## TG 54:10

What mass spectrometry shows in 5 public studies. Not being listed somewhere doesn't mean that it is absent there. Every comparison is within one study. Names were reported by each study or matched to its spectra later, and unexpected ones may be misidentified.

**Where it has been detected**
cultured cells (Chaetoceros tenuissimus); 1 study
blood plasma (Gadus morhua); 1 study
breast milk (Homo sapiens); 1 study
ovary (Mytilus edulis); 1 study
testis (Mytilus edulis); 1 study
ocean water column (microbial community); 1 study

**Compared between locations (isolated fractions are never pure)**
ovary vs testis, in Mytilus edulis: 5.7× higher (n=43)